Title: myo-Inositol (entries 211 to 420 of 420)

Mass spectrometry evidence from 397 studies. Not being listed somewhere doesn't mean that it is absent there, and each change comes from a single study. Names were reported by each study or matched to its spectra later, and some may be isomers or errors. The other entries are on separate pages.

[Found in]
- mammary epithelial organoids (Mus musculus)  1 study
- colorectal tumor (Mus musculus)  1 study
- subcutaneous adipose tissue (Mus musculus)  1 study
- lung (Mus musculus)  1 study
- proximal tubular epithelial cells (Mus musculus)  1 study
- gut contents (Mus musculus)  1 study
- intestinal contents (Mus musculus)  1 study
- intestinal contents (Mus musculus with Escherichia coli)  1 study
- stomach (Mus musculus)  1 study
- lens (Mus musculus)  1 study
- lens fiber cells (Mus musculus)  1 study
- epididymal white adipose tissue (Mus musculus)  1 study
- visceral white adipose tissue (Mus musculus)  1 study
- embryonic stem cells (Mus musculus)  1 study
- prostate (Mus musculus)  1 study
- placenta (Mus musculus)  1 study
- fetal serum (Mus musculus)  1 study
- Th1 cells (Mus musculus)  1 study
- immortalized bone marrow-derived macrophages (Mus musculus)  1 study
- entorhinal cortex (Mus musculus)  1 study
- primary visual cortex (Mus musculus)  1 study
- induced renal tubular epithelial cells (Mus musculus)  1 study
- mIMCD-3 cells (Mus musculus)  1 study
- kidney (Mus musculus)  1 study
- macrophages (Mus musculus)  1 study
- striatum (Mus musculus)  1 study
- RAW264.7 cells (Mus musculus)  1 study
- spleen (Mus musculus)  1 study
- spleen (Mus musculus with Vibrio parahaemolyticus)  1 study
- testis (Mus musculus)  1 study
- leaf (Nicotiana tabacum with Enterobacter hormaechei)  1 study
- leaf (Nicotiana tabacum)  1 study
- head kidney monocytes/macrophages (Oreochromis niloticus)  1 study
- blood plasma (Oryctolagus cuniculus)  1 study
- longissimus dorsi muscle (Oryctolagus cuniculus)  1 study
- rumen fluid (Ovis aries)  1 study
- rumen contents (Ovis aries)  1 study
- milk (Ovis aries)  1 study
- root (Paeonia lactiflora)  1 study
- root (Panicum virgatum with Laccaria bicolor)  1 study
- mycelium (Penicillium italicum)  1 study
- leaf (Pisum sativum)  1 study
- phloem (Populus tremula)  1 study
- cambium (Populus tremula)  1 study
- expanding xylem (Populus tremula)  1 study
- mature xylem (Populus tremula)  1 study
- root (Populus tremula × Populus tremuloides)  1 study
- root (Populus trichocarpa)  1 study
- root (Populus x canescens)  1 study
- root (Populus x canescens with Paxillus involutus)  1 study
- brain (Rattus norvegicus)  1 study
- colon (Rattus norvegicus)  1 study
- feces (Rattus norvegicus)  1 study
- left ventricle (Rattus norvegicus)  1 study
- INS-1 cells (Rattus norvegicus)  1 study
- NRK-49F cells (Rattus norvegicus)  1 study
- callus (Rhododendron bailiense)  1 study
- intestine (Seriola dumerili)  1 study
- leaf (Solanum lycopersicum)  1 study
- root tip (Solanum lycopersicum)  1 study
- ovary (Solanum lycopersicum)  1 study
- biofilm (Staphylococcus aureus)  1 study
- immature Sertoli cells (Sus scrofa)  1 study
- oocytes (Sus scrofa)  1 study
- feces (Sus scrofa)  1 study
- Sertoli cells (Sus scrofa)  1 study
- placenta (Sus scrofa)  1 study
- heart (Sus scrofa)  1 study
- cultured cells (Thalassiosira pseudonana)  1 study
- spike (Triticum aestivum)  1 study
- anther (Triticum aestivum with Fusarium graminearum)  1 study
- leaf (Triticum aestivum)  1 study
- mycelium (Verticillium dahliae)  1 study
- leaf (Vitis vinifera)  1 study
- leaf (Withania somnifera)  1 study
- cultured cells (Yarrowia lipolytica)  1 study
- soil (microbial community)  1 study
- agricultural soil (microbial community)  1 study
- grassland soil (microbial community)  1 study
- pasture forage (microbial community)  1 study
- hindgut (microbial community with Apis mellifera)  1 study
- rhizosphere (microbial community)  1 study
- marine sediment pore water (microbial community)  1 study
- supragingival dental plaque (microbial community with Homo sapiens)  1 study
- periphyton (microbial community)  1 study

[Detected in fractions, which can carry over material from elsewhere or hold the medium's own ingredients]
- cultured cells, culture medium (Akkermansia muciniphila)  1 study
- seedling, exudate (Arabidopsis thaliana)  1 study
- leaf surface, surface wash (Arabidopsis thaliana)  1 study
- culture medium (Bos taurus with Candida albicans)  1 study
- culture medium (Bos taurus with Staphylococcus aureus)  1 study
- culture medium (Bos taurus with Candida albicans with Staphylococcus aureus)  1 study
- duodenum, mucus (Camelus bactrianus)  1 study
- jejunum, mucus (Camelus bactrianus)  1 study
- ileum, mucus (Camelus bactrianus)  1 study
- cultured cells, culture medium (Enterococcus faecalis)  1 study
- culture medium (Escherichia coli)  1 study
- urine, extracellular vesicles (Homo sapiens)  1 study
- glioblastoma stem cells, culture medium (Homo sapiens)  1 study
- glioblastoma stem cells, culture medium (Homo sapiens with Rattus norvegicus)  1 study
- adipocytes, culture medium (Homo sapiens)  1 study
- red blood cells, erythrocytes (Homo sapiens)  1 study
- leaf, apoplast (Hordeum vulgare)  1 study
- leaf, apoplast (Hordeum vulgare with Xanthomonas translucens)  1 study
- cultured cells, culture medium (Klebsiella aerogenes)  1 study
- leaf surface, surface exudates (Lactuca sativa with Escherichia coli)  1 study
- cultured cells, culture medium (Morganella morganii)  1 study
- MSIE cells, culture medium (Mus musculus)  1 study
- mammary epithelial organoids, culture medium (Mus musculus)  1 study
- mammary gland, culture medium (Mus musculus)  1 study
- adipocytes differentiated from stromal vascular cells, culture medium (Mus musculus)  1 study
- cultured cells, culture medium (Proteus mirabilis)  1 study
- cultured cells, culture medium (Providencia stuartii)  1 study
- brain organoids, culture medium (Rattus norvegicus)  1 study
- cultured cells, culture medium (Rhizopus microsporus)  1 study
- cultured cells, culture medium (Staphylococcus aureus)  1 study
- cultured cells, culture medium (Streptomyces sp. HU2014)  1 study
- seawater, dissolved fraction (microbial community)  1 study

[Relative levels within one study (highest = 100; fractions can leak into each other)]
- Camelus bactrianus: ileum mucus 100, jejunum mucus 72, duodenum mucus 30

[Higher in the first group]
- surgically resected human ascending aorta tissue | thoracic aortic aneurysm vs non-diseased aorta | 2.2-fold (n=21)
- cultured bloodstream-form Trypanosoma brucei Lister 427 cells | acoziborole-resistant vs wild type, both with acoziborole | 1.9-fold (n=4)
- Staphylococcus aureus strain BPH2760 cells | human serum vs RPMI medium | 2.4-fold (n=6)
- Staphylococcus aureus strain BPH2819 cells | human serum vs RPMI medium | 3.3-fold (n=6)
- Staphylococcus aureus strain BPH2900 cells | human serum vs RPMI medium | 2.2-fold (n=6)
- Staphylococcus aureus strain BPH2947 cells | human serum vs RPMI medium | 2.9-fold (n=6)
- Staphylococcus aureus strain BPH2986 cells | human serum vs RPMI medium | 3.2-fold (n=6)
- cells of the clinical Escherichia coli isolate MS14387 | pooled human serum vs RPMI medium (2 h) | 3.4-fold (n=5)
- cells of Thalassiosira pseudonana CCMP 1335 cultures | 60 PSU vs 35 PSU salinity (24 h) | 5.1-fold (n=5)
- Streptococcus pneumoniae D39 cells grown in chemically defined medium | manganese stress vs untreated | 1.5-fold (n=6)
- Saccharomyces cerevisiae FY1679 cells from chemostat cultures | growth rate 0.2/h vs 0.1/h, both nitrogen-limited | 3.2-fold (n=3)
- Saccharomyces cerevisiae FY1679 cells from chemostat cultures | growth rate 0.2/h vs 0.1/h, both phosphate-limited | 2.6-fold (n=3)
- Saccharomyces cerevisiae FY1679 cells from chemostat cultures | growth rate 0.2/h vs 0.1/h, both sulphate-limited | 5.7-fold (n=3)
- Mesotaenium endlicherianum SAG 12.97 cells grown on solid medium | 3 h UV-B vs control light, at 4 h | 1.5-fold (n=3)
- Mesotaenium endlicherianum SAG 12.97 cells grown on solid medium | 3 h UV-B vs control light, at 5 h | 1.6-fold (n=3)
- definitive endoderm cells differentiated from human pluripotent stem cells vs human pluripotent stem cells | definitive endoderm vs pluripotent stem cells, wild type | 2.4-fold (n=8)
- feces of mice | cefoperazone in drinking water vs clean water | 3-fold (n=5)
- feces of female C57BL/6J mice | antibiotic treatment vs untreated | 15-fold (n=8)
- hearts of 15-week-old male FVB mice | ERRα knockout vs wild type | 2.2-fold (n=8)
- hearts of 15-week-old male FVB mice | ErbB2 knock-in plus ERRα knockout vs wild type | 2-fold (n=8)
- hearts of 15-week-old male FVB mice | ErbB2 knock-in plus ERRα knockout vs ErbB2 knock-in alone | 2.2-fold (n=8)
- left ventricular myocardium of male C57BL/6J mice | myocardial ischemia-reperfusion (infarct border zone) vs sham | 2.6-fold (n=8)
- hindguts of gnotobiotic Apis mellifera carnica worker bees | BeeCom lacking Bombilactobacillus vs full BeeCom | 3.6-fold (n=10)
- kidney of Sprague-Dawley rats | podophyllotoxin (20 mg/kg/day) vs control | 1.9-fold (n=7)
- human MCF-7 breast cancer cells | methylation-defective PKM2 (3RK) vs wild-type PKM2, both re-expressed in PKM2 knockout cells | 1.6-fold (n=4)
- immortalized mouse small intestinal epithelial (MSIE) cells | 2 mM butyrate (2 days) vs untreated | 3.5-fold (n=4)
- human NCI-H2452 pleural mesothelioma cells | NF2 knockout vs control sgRNA | 1.6-fold (n=6)
- human Ramos Burkitt lymphoma cells | BCR knockout vs wild type, both with oligomycin (1 µM overnight) | 2.9-fold (n=4)
- roots of potted hybrid aspen (Populus tremula × P. tremuloides) plants | prolonged 150 mM NaCl vs water, lhy-10 RNAi line | 2.6-fold (n=4)
- roots of potted hybrid aspen (Populus tremula × P. tremuloides) plants | prolonged 300 mM mannitol vs water, lhy-10 RNAi line | 1.9-fold (n=4)
- roots of potted hybrid aspen (Populus tremula × P. tremuloides) plants | prolonged 150 mM NaCl vs water, gi-13 RNAi line | 2.3-fold (n=4)
- roots of potted hybrid aspen (Populus tremula × P. tremuloides) plants | prolonged 150 mM NaCl vs water, prr7-5 RNAi line | 3.1-fold (n=4)
- roots of potted hybrid aspen (Populus tremula × P. tremuloides) plants | prolonged 300 mM mannitol vs water, prr7-5 RNAi line | 1.7-fold (n=4)
- mature grains of Amaranthus cruentus | cultivar Hopi Red Dye vs Golden Giant | 1.6-fold (n=3)
- whole 11-day-old Arabidopsis thaliana seedlings grown on agar plates | ahp2,3,5 triple mutant vs wild type, without NaCl | 1.8-fold (n=3)
- whole 11-day-old Arabidopsis thaliana seedlings grown on agar plates | arr1,10,12 triple mutant vs wild type, without NaCl | 1.9-fold (n=3)
- whole 11-day-old Arabidopsis thaliana seedlings grown on agar plates | ahp2,3,5 triple mutant vs wild type, both 200 mM NaCl for 24 h | 2.4-fold (n=3)
- whole 11-day-old Arabidopsis thaliana seedlings grown on agar plates | arr1,10,12 triple mutant vs wild type, both 200 mM NaCl for 24 h | 2.5-fold (n=3)
- shoots of Lotus creticus plants | NaCl up to 150 mM vs no added salt | 1.8-fold (n=6)
- shoots of Lotus japonicus Gifu B129 plants | NaCl up to 150 mM vs no added salt | 2-fold (n=6)
- shoots of Lotus uliginosus var. LE G27 plants | NaCl up to 150 mM vs no added salt | 3-fold (n=6)
- shoots of Lotus japonicus Gifu B-129 plants | gradual NaCl stress up to 150 mM vs control | 1.7-fold (n=6)
- shoots of Lotus japonicus MG-20 plants | gradual NaCl stress up to 150 mM vs control | 1.6-fold (n=6)
- shoots of Lotus uliginosus var. LE G27 plants | gradual NaCl stress up to 150 mM vs control | 2.4-fold (n=6)
- shoots of Lotus corniculatus var. San Gabriel plants | gradual NaCl up to 150 mM vs no added salt | 1.6-fold (n=6)
- shoots of Lotus japonicus MG-20 plants | gradual NaCl up to 150 mM vs no added salt | 1.9-fold (n=6)
- shoots of 28-day-old soil-grown Lotus japonicus Gifu plants | stepwise NaCl to 100 mM vs no salt | 1.6-fold (n=7)
- shoots of 28-day-old soil-grown Lotus japonicus Gifu plants | stepwise NaCl to 150 mM vs no salt | 1.9-fold (n=7)
- shoots of 28-day-old soil-grown Lotus japonicus Gifu plants | gradual acclimation to 50 mM NaCl vs no salt | 1.5-fold (n=7)
- shoots of soil-grown Lotus japonicus Gifu plants at 28 days | 50 mM NaCl from day 8 vs no salt | 1.8-fold (n=6)
- shoots of soil-grown Lotus japonicus Gifu plants at 28 days | NaCl stepwise to 100 mM vs no salt | 1.6-fold (n=6)
- shoots of soil-grown Lotus japonicus Gifu plants at 28 days | 25 mM NaCl from germination vs no salt | 1.6-fold (n=5)
- treated spikelets with rachis from flowering ears of Triticum aestivum | deoxynivalenol vs water mock at 96 h, parent line CM | 1.7-fold (n=5)
- taproots of greenhouse-grown sugarbeet (Beta vulgaris) plants | 120 d storage at 12 °C vs at harvest | 1.5-fold (n=6)
- taproots of greenhouse-grown sugarbeet (Beta vulgaris) plants | storage at 12 °C vs 5 °C, both for 40 d | 1.5-fold (n=6)
- tubers of greenhouse-grown diploid potato lines | late-maturing CE3027 vs early-maturing CE3130, both not grafted | 3.1-fold (n=5)
- tubers of greenhouse-grown diploid potato lines | CE3027 scion vs CE3130 scion, both on CE3130 rootstock | 9.7-fold (n=5)
- whole plants of Lemna paucicostata (Lemna aequinoctialis) grown in liquid half-strength MS medium | 1 µM coronatine from day 0 vs untreated, harvested on day 27 | 2.2-fold (n=4)
- whole plants of Lemna paucicostata (Lemna aequinoctialis) grown in liquid half-strength MS medium | 1 µM coronatine from day 23 vs untreated, harvested on day 27 | 2.2-fold (n=4)
- whole plants of Lemna paucicostata (Lemna aequinoctialis) grown in liquid half-strength MS medium | 1 µM coronatine from day 0 vs untreated, harvested on day 32 | 3-fold (n=4)
- whole plants of Lemna paucicostata (Lemna aequinoctialis) grown in liquid half-strength MS medium | 1 µM coronatine from day 28 vs untreated, harvested on day 32 | 1.6-fold (n=4)

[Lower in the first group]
- human blood plasma | primary tolerant transplant recipients vs healthy sibling donors | 2.6-fold (n=7)
- human blood plasma | non-tolerant transplant recipients with active GvHD vs healthy sibling donors | 2.1-fold (n=21)
- brain of ICR mice | Coxsackievirus A6 infection (3 dpi) vs uninfected | 1.6-fold (n=6)
- Streptococcus pneumoniae D39 cells grown in chemically defined medium | spxB mutant vs wild type | 2.2-fold (n=6)
- Streptococcus pneumoniae D39 cells grown in chemically defined medium | spxB lctO double mutant vs wild type | 1.9-fold (n=6)
- Streptococcus suis ATCC 700794 cells grown in Todd-Hewitt broth to exponential phase | tylosin-selected macrolide-resistant strain vs sensitive parent strain | 3.3-fold (n=6)
- immortalized mouse embryonic fibroblasts (Pkm2 floxed, Cre-ER) | Pkm2 knockout (4-hydroxytamoxifen-induced Cre-ER) vs wild type | 2.1-fold (n=4)
- colonic feces of Sprague-Dawley rats | podophyllotoxin vs control | 7.3-fold (n=7)
- dehusked grain of Hassawi red rice (Oryza sativa) | multiplex Hd2/Hd4/Hd5/GS3/GN1a/Sd1 mutant vs wild type | 1.6-fold (n=3)
- hindguts of gnotobiotic Apis mellifera carnica worker bees | colonized with full BeeCom vs microbiota-deprived | 3.2-fold (n=10)
- Epimedium brevicornu leaf material for solid-state fermentation | after vs before solid-state fermentation with Aspergillus cristatus | 6.9-fold (n=3)
- leaves of field-grown Vitis vinifera 'Malvasia Fina' vines | esca scorched leaves vs healthy vines | 1.9-fold (n=6)
- fully expanded leaves of 2-year-old Agave americana var. marginata plants | night (3 am) vs day (3 pm) harvest | 2.4-fold (n=3)
- liver of rats | long-term P. acidilactici YH-15 vs none, both on high-fat diet | 2.1-fold (n=3)
- 3D organoids grown from primary mammary epithelial cells of TetO-cMYC/TetO-Neu/MMTV-rtTA mice | tumor (oncogenes induced) vs normal (never induced) | 4.7-fold (n=13)
- 3D organoids grown from primary mammary epithelial cells of TetO-cMYC/TetO-Neu/MMTV-rtTA mice | residual (oncogenes induced then withdrawn) vs normal (never induced) | 2-fold (n=14)
- rat NRK-49F kidney interstitial fibroblast cells | TGFβ1 (10 ng/mL, 24 h) vs vehicle, both with control siRNA | 1.8-fold (n=3)
- roots of wild soybean (Glycine soja) plants | low potassium (2 weeks) vs control, barren-tolerant ecotype GS2 | 2.5-fold (n=4)
- developing grains of field-grown rice (Oryza sativa) | 14 vs 7 days after flowering, cultivar 9311 | 6.2-fold (n=4)
- skin biopsies from the lower leg of older human adults | acute wound edge day 1 vs unwounded skin | 1.9-fold (n=13)
- skin biopsies from the lower leg of older human adults | acute wound edge day 7 vs unwounded skin | 2.4-fold (n=13)
- Toxoplasma gondii RH tachyzoites grown in human foreskin fibroblasts and harvested on ice | Kelch13/EPS15/PPG1 triple knockdown vs parental TIR1, both 36 h auxin | 2.3-fold (n=3)
- tubers of greenhouse-grown diploid potato lines | CE3130 scion vs CE3027 scion, both on CE3027 rootstock | 1.8-fold (n=5)

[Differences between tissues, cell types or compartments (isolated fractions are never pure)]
- Homo sapiens | plasma vs whole blood | 1.6-fold lower (n=4)
- Camelus bactrianus mucus | ileal vs duodenal Peyer's patches | 3.6-fold higher (n=6)
- Mus musculus | induced renal tubular epithelial cells vs the embryonic fibroblasts they were reprogrammed from, both untreated | 3-fold lower (n=3)
- tangential cryosections of the stem wood-forming zone of mature Populus tremula trees | mature xylem vs expanding xylem | 1.7-fold lower (n=5)
- Homo sapiens | red blood cells vs plasma | 1.6-fold lower (n=3)
- Solanum lycopersicum | root tip vs leaf, control plants | 11-fold lower (n=6)
- Kalanchoe fedtschenkoi | root tip vs mature leaf | 16-fold higher (n=3)
- Kalanchoe fedtschenkoi | stem vs mature leaf | 12-fold higher (n=3)